Title: Glycoursodeoxycholic acid 3-sulfate

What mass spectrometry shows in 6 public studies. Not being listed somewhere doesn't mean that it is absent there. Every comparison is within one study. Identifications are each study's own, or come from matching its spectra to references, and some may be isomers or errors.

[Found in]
• blood plasma (Homo sapiens); 3 studies
• blood serum (Homo sapiens); 2 studies
• feces (Homo sapiens); 1 study